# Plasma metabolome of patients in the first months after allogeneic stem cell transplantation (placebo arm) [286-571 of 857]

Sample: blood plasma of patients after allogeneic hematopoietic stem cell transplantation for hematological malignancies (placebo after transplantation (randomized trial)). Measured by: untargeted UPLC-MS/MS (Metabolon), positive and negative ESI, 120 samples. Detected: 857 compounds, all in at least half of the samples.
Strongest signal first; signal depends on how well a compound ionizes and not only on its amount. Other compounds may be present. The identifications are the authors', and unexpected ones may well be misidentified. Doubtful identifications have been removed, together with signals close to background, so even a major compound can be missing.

| rank | metabolite | seen in |
| --- | --- | --- |
| 286 | PI 16:0_20:4 (tentative) | 120/120 |
| 287 | SM 18:2;O2/18:1 (tentative) | 120/120 |
| 288 | beta-Alanine | 95/120 |
| 289 | 4-Vinylphenol sulfate | 118/120 |
| 290 | S-Methylcysteine sulfoxide | 120/120 |
| 291 | Oxalic acid | 120/120 |
| 292 | PE 18:0_22:6 (tentative) | 119/120 |
| 293 | LPI 20:4 (tentative) | 120/120 |
| 294 | CAR 12:1 | 118/120 |
| 295 | SM 18:0;O2/22:0 (tentative) | 120/120 |
| 296 | SM 38:0;O2 (tentative) | 120/120 |
| 297 | 2-Hydroxystearic acid | 120/120 |
| 298 | Palmitoylcholine | 118/120 |
| 299 | FA 16:2 | 120/120 |
| 300 | CAR 16:1 (tentative) | 120/120 |
| 301 | DG 16:0_18:2 (tentative) | 120/120 |
| 302 | Dihydrouridine | 120/120 |
| 303 | Acetylglycine | 120/120 |
| 304 | Glycocholenic acid sulfate (tentative) | 120/120 |
| 305 | Phytanic acid | 120/120 |
| 306 | 2,3-Dihydroxy-5-methylthio-4-pentenoic acid (tentative) | 120/120 |
| 307 | gamma-Glu-Val | 120/120 |
| 308 | Ursodeoxycholic acid | 107/120 |
| 309 | 1-Methyladenosine | 120/120 |
| 310 | PE P-18:0/18:1 | 120/120 |
| 311 | LPI 18:0 | 120/120 |
| 312 | 5-Acetylamino-6-amino-3-methyluracil | 106/120 |
| 313 | FA 22:1 | 120/120 |
| 314 | Erythritol | 120/120 |
| 315 | S1P | 120/120 |
| 316 | Caffeic acid sulfate | 92/120 |
| 317 | DG 18:2_18:2 (tentative) | 120/120 |
| 318 | Orotic acid | 120/120 |
| 319 | Mead acid | 102/120 |
| 320 | 5alpha-Androstane-3beta,17beta-diol disulfate | 120/120 |
| 321 | FA 10:1 (tentative) | 120/120 |
| 322 | N-Acetylputrescine | 120/120 |
| 323 | gamma-Glu-Gly | 119/120 |
| 324 | 3-Methylglutaconic acid | 120/120 |
| 325 | Linoleoylcholine (tentative) | 117/120 |
| 326 | Nonanoic acid | 120/120 |
| 327 | FA 11:1 | 120/120 |
| 328 | LPC 18:3 (tentative) | 120/120 |
| 329 | LacCer 18:1;O2/24:1 (tentative) | 120/120 |
| 330 | Glycochenodeoxycholic acid 3-sulfate | 120/120 |
| 331 | PE P-16:0/18:1 (tentative) | 120/120 |
| 332 | Nonadecanoic acid | 120/120 |
| 333 | N-Acetylarginine | 120/120 |
| 334 | FA 12:1 | 120/120 |
| 335 | Androstenediol monosulfate | 120/120 |
| 336 | Cysteinylglycine disulfide | 120/120 |
| 337 | 2-Pyrrolidinone | 120/120 |
| 338 | Theophylline | 113/120 |
| 339 | N-Acetylalanine | 120/120 |
| 340 | 2,6-Dihydroxybenzoic acid | 117/120 |
| 341 | Cer 40:2;O2 (tentative) | 120/120 |
| 342 | Lactobacillic acid | 120/120 |
| 343 | Taurochenodeoxycholic acid | 120/120 |
| 344 | Bilirubin (tentative) | 120/120 |
| 345 | Glycerol | 120/120 |
| 346 | 2-Keto-3-deoxygluconic acid | 120/120 |
| 347 | SM 18:0;O2/14:0 (tentative) | 120/120 |
| 348 | Piperine | 86/120 |
| 349 | 5-Hydroxylysine | 120/120 |
| 350 | gamma-Glu-Lys | 120/120 |
| 351 | 1,2,3-Benzenetriol sulfate | 113/120 |
| 352 | Pregnenetriol disulfate (tentative) | 120/120 |
| 353 | FA 14:2 (tentative) | 120/120 |
| 354 | Dihydroorotic acid | 120/120 |
| 355 | 2-Hydroxyphenylacetic acid | 120/120 |
| 356 | Indole-3-carboxaldehyde | 120/120 |
| 357 | 4-Methylcatechol sulfate | 115/120 |
| 358 | Methionine sulfone | 120/120 |
| 359 | 7-Methylguanine | 120/120 |
| 360 | CAR 4:0;OH | 120/120 |
| 361 | 3-Hydroxyoleic acid (tentative) | 116/120 |
| 362 | CAR 5:0;DC | 119/120 |
| 363 | 4-Ethylcatechol sulfate | 108/120 |
| 364 | PC 18:2_18:3 (tentative) | 117/120 |
| 365 | 2,3-Dihydroxyisovaleric acid | 115/120 |
| 366 | Oleoylcholine | 117/120 |
| 367 | CAR 6:0 | 120/120 |
| 368 | Arabitol or Xylitol | 120/120 |
| 369 | Guaiacol sulfate | 113/120 |
| 370 | CAR 5:0 | 120/120 |
| 371 | Caproic acid | 120/120 |
| 372 | Epiandrosterone sulfate | 119/120 |
| 373 | 2-Oxooctanoic acid | 120/120 |
| 374 | CAR 10:0;OH | 120/120 |
| 375 | 3-Methylhistidine | 120/120 |
| 376 | Methyl 4-hydroxybenzoate sulfate | 116/120 |
| 377 | N2-Acetyl-N6,N6-dimethyllysine | 120/120 |
| 378 | LPI 18:2 (tentative) | 120/120 |
| 379 | Galactonic acid | 83/120 |
| 380 | Hydroxyasparagine | 120/120 |
| 381 | Pregnenediol sulfate (tentative) | 120/120 |
| 382 | 1-Methyl-4-imidazoleacetic acid | 118/120 |
| 383 | CAR 8:0;OH | 119/120 |
| 384 | CAR 24:0 (tentative) | 120/120 |
| 385 | Arachidonoylcholine | 119/120 |
| 386 | Glycerophosphoethanolamine | 120/120 |
| 387 | Ascorbic acid 2-sulfate | 120/120 |
| 388 | Decadienedioic acid | 117/120 |
| 389 | LPE 18:0 (tentative) | 120/120 |
| 390 | N-Formylmethionine | 120/120 |
| 391 | LPI 18:1 | 120/120 |
| 392 | Glycodeoxycholic acid | 68/120 |
| 393 | 1-Pyrroline-5-carboxylic acid | 111/120 |
| 394 | 3-Hydroxyisovaleric acid | 120/120 |
| 395 | Cer 18:0;O2/16:0 | 120/120 |
| 396 | gamma-Glu-Thr | 120/120 |
| 397 | Salicylic acid | 120/120 |
| 398 | PE P-16:0/18:2 (tentative) | 119/120 |
| 399 | SM 31:1;O2 (tentative) | 120/120 |
| 400 | SM 18:1;O2/16:0;O | 120/120 |
| 401 | Sphingosine | 120/120 |
| 402 | Valproic acid | 120/120 |
| 403 | Imidazolepropionic acid | 119/120 |
| 404 | Stearidonic acid | 120/120 |
| 405 | N-Acetylglutamic acid | 120/120 |
| 406 | Phosphoethanolamine | 120/120 |
| 407 | 3-Methylglutarylcarnitine | 120/120 |
| 408 | 7alpha-Hydroxy-3-oxo-4-cholestenoic acid | 120/120 |
| 409 | Sulfolithocholylglycine (tentative) | 118/120 |
| 410 | 1-Methylnicotinamide | 119/120 |
| 411 | 2-Oxoarginine (tentative) | 120/120 |
| 412 | Phosphocholine | 120/120 |
| 413 | 2-Methylcitric acid or Homocitric acid | 119/120 |
| 414 | Tauroursodeoxycholic acid sulfate | 104/120 |
| 415 | Indole-3-acetic acid | 120/120 |
| 416 | Stearoylcholine (tentative) | 109/120 |
| 417 | 3-Amino-2-piperidone | 120/120 |
| 418 | FA 7:1;DC (tentative) | 120/120 |
| 419 | HexCer 18:1;O2/18:0 | 120/120 |
| 420 | Formiminoglutamic acid | 120/120 |
| 421 | Pentonic acid (tentative) | 103/120 |
| 422 | Taurocholenate sulfate (tentative) | 120/120 |
| 423 | SM 33:2;O2 (tentative) | 120/120 |
| 424 | LPE P-18:0 (tentative) | 120/120 |
| 425 | Pi-Methylimidazoleacetic acid | 92/120 |
| 426 | Cys-Gly | 120/120 |
| 427 | 3-Methylcatechol sulfate | 112/120 |
| 428 | N-Acetylcarnosine | 120/120 |
| 429 | Tridecenedioic acid (tentative) | 118/120 |
| 430 | gamma-Glu-Leu | 120/120 |
| 431 | FA 12:1 (tentative) | 120/120 |
| 432 | N1-Acetylspermidine or N8-Acetylspermidine | 120/120 |
| 433 | 3-Hydroxyadipic acid (tentative) | 107/120 |
| 434 | 13-HODE or 9-HODE | 120/120 |
| 435 | Glycochenodeoxycholic acid glucuronide | 120/120 |
| 436 | DG 16:0_18:1 (tentative) | 116/120 |
| 437 | Homocitrulline | 120/120 |
| 438 | 2-Aminoheptanoic acid | 116/120 |
| 439 | Taurocholic acid | 119/120 |
| 440 | N5-Acetylornithine | 120/120 |
| 441 | DG 16:0_20:4 (tentative) | 113/120 |
| 442 | CAR 18:1;DC (tentative) | 120/120 |
| 443 | Urocanic acid | 114/120 |
| 444 | Hydroxytrimethyllysine (tentative) | 120/120 |
| 445 | Methylsuccinic acid | 120/120 |
| 446 | DG 18:2_22:6 (tentative) | 115/120 |
| 447 | Octadecadienedioic acid (tentative) | 120/120 |
| 448 | 2-Aminobutyric acid | 120/120 |
| 449 | 2-Hydroxydecanoic acid | 120/120 |
| 450 | 3-Methoxycatechol sulfate | 109/120 |
| 451 | beta-Cryptoxanthin | 117/120 |
| 452 | Cer 18:2;O2/18:0 (tentative) | 114/120 |
| 453 | DG 16:1_18:2 (tentative) | 119/120 |
| 454 | 5'-Methylthioadenosine | 120/120 |
| 455 | 4-Allylphenol sulfate | 118/120 |
| 456 | Deoxycholic acid glucuronide | 117/120 |
| 457 | PS 18:0_18:1 | 119/120 |
| 458 | 16alpha-Hydroxy-DHEA 3-sulfate | 119/120 |
| 459 | Glutaric acid | 111/120 |
| 460 | Phenyllactic acid | 120/120 |
| 461 | Succinylcarnitine | 118/120 |
| 462 | Paraxanthine | 109/120 |
| 463 | LPE P-16:0 (tentative) | 120/120 |
| 464 | 2-Hydroxyoctanoic acid | 120/120 |
| 465 | N-Acetylneuraminic acid | 120/120 |
| 466 | 4-Guanidinobutanoic acid | 120/120 |
| 467 | Hexadecanedioic acid | 120/120 |
| 468 | Ergothioneine | 114/120 |
| 469 | Palmitoylethanolamide | 120/120 |
| 470 | 3-Methoxytyrosine | 111/120 |
| 471 | 2-Hydroxynervonic acid (tentative) | 120/120 |
| 472 | Imidazolelactic acid | 119/120 |
| 473 | Isoursodeoxycholic acid | 108/120 |
| 474 | 1,7-Dimethyluric acid | 109/120 |
| 475 | Tetradecanedioic acid | 120/120 |
| 476 | Biliverdin | 118/120 |
| 477 | N4-Acetyl-5-hydroxysulfamethoxazole (tentative) | 61/120 |
| 478 | 6-Hydroxyindole sulfate | 107/120 |
| 479 | N-Acetyltaurine | 120/120 |
| 480 | LPI 16:0 (tentative) | 120/120 |
| 481 | LPG 18:1 (tentative) | 120/120 |
| 482 | N4-Acetylcytidine | 120/120 |
| 483 | 7-Methylxanthine | 102/120 |
| 484 | 16-Hydroxyhexadecanoic acid | 120/120 |
| 485 | Cer 18:0;O2/18:0 (tentative) | 119/120 |
| 486 | Acetoacetic acid | 94/120 |
| 487 | CAR 20:1 (tentative) | 120/120 |
| 488 | CAR 6:0;DC | 117/120 |
| 489 | 3-Hydroxystearic acid | 119/120 |
| 490 | 3-Hydroxy-2-ethylpropionic acid | 120/120 |
| 491 | PC P-16:0/16:1 (tentative) | 120/120 |
| 492 | CAR 18:3 (tentative) | 108/120 |
| 493 | 4-Ethylphenyl sulfate | 114/120 |
| 494 | PC 16:1_18:3 (tentative) | 114/120 |
| 495 | 4-Hydroxyhippuric acid | 120/120 |
| 496 | Cysteine-glutathione disulfide | 100/120 |
| 497 | CAR 17:0 (tentative) | 120/120 |
| 498 | 3-Methylxanthine | 104/120 |
| 499 | 1-Methylxanthine | 109/120 |
| 500 | Dopamine 3-O-sulfate | 120/120 |
| 501 | FA 22:2 | 120/120 |
| 502 | O-Sulfotyrosine | 120/120 |
| 503 | Pregnenetriol sulfate (tentative) | 118/120 |
| 504 | CAR 18:0;DC (tentative) | 120/120 |
| 505 | Leu-Ala | 114/120 |
| 506 | 3beta-Hydroxy-5-cholestenoic acid | 120/120 |
| 507 | 6-Oxopiperidine-2-carboxylic acid | 119/120 |
| 508 | SM 38:3;O2 (tentative) | 120/120 |
| 509 | gamma-Glu-Met | 120/120 |
| 510 | Butyric acid or Isobutyric acid | 120/120 |
| 511 | CAR 20:4 | 119/120 |
| 512 | 2-Aminooctanoic acid | 115/120 |
| 513 | N-Acetylmethionine | 120/120 |
| 514 | 3-Hydroxydecanoic acid | 120/120 |
| 515 | Taurochenodeoxycholic acid 3-sulfate | 117/120 |
| 516 | Sucrose | 111/120 |
| 517 | MG 16:1 (tentative) | 117/120 |
| 518 | Adipic acid | 120/120 |
| 519 | Tartronic acid | 116/120 |
| 520 | 3-Hydroxybutyrylglycine | 91/120 |
| 521 | LacCer 18:1;O2/22:0 (tentative) | 118/120 |
| 522 | Docosahexaenoylcholine | 110/120 |
| 523 | Nicotinamide | 113/120 |
| 524 | 5-Acetylamino-6-formylamino-3-methyluracil | 101/120 |
| 525 | Tyramine O-sulfate | 116/120 |
| 526 | N2-Acetyl-N6-methyllysine | 113/120 |
| 527 | Galactosylhydroxylysine | 112/120 |
| 528 | FA 12:2 (tentative) | 120/120 |
| 529 | DG 34:3 (tentative) | 112/120 |
| 530 | Isovaleric acid | 120/120 |
| 531 | FA 16:1;DC (tentative) | 120/120 |
| 532 | Orotidine | 120/120 |
| 533 | FA 22:3 (tentative) | 118/120 |
| 534 | Thymol sulfate | 106/120 |
| 535 | Octadecanedioic acid | 119/120 |
| 536 | Kynurenic acid | 120/120 |
| 537 | 1-Methylinosine | 120/120 |
| 538 | Hydantoin-5-propionic acid | 120/120 |
| 539 | Benzoic acid | 120/120 |
| 540 | 4-Vinylguaiacol sulfate | 94/120 |
| 541 | 5alpha-Pregnane-3beta,20alpha-diol disulfate | 120/120 |
| 542 | 9-Hydroxystearic acid | 113/120 |
| 543 | 4-Hydroxyphenylpyruvic acid | 120/120 |
| 544 | Quinolinic acid | 119/120 |
| 545 | Heptanoic acid | 120/120 |
| 546 | Glutamic acid 5-methyl ester | 119/120 |
| 547 | Tauroursodeoxycholic acid | 106/120 |
| 548 | Picolinic acid | 115/120 |
| 549 | Uracil | 120/120 |
| 550 | gamma-Glu-Phe | 120/120 |
| 551 | Eicosanedioic acid | 120/120 |
| 552 | N-Acetylproline | 102/120 |
| 553 | 4-Hydroxy-2-oxoglutaric acid | 118/120 |
| 554 | Cer 18:2;O2/16:0 (tentative) | 119/120 |
| 555 | Sphinganine 1-phosphate | 119/120 |
| 556 | N2,N2-Dimethylguanosine | 120/120 |
| 557 | CAR 20:3 (tentative) | 119/120 |
| 558 | Glycodeoxycholic acid 3-sulfate | 72/120 |
| 559 | 2-Furoylglycine | 100/120 |
| 560 | 3-Hydroxymyristic acid | 120/120 |
| 561 | Tiglylcarnitine | 120/120 |
| 562 | Oleoyl ethanolamide | 120/120 |
| 563 | Carbamoylaspartic acid | 118/120 |
| 564 | 3-Hydroxydodecanoic acid | 120/120 |
| 565 | CAR 9:0 | 100/120 |
| 566 | Metabolonic lactone sulfate | 120/120 |
| 567 | MG 14:0 | 116/120 |
| 568 | Pregnenolone sulfate | 114/120 |
| 569 | Sphinganine | 120/120 |
| 570 | Cortisol | 104/120 |
| 571 | AMP | 118/120 |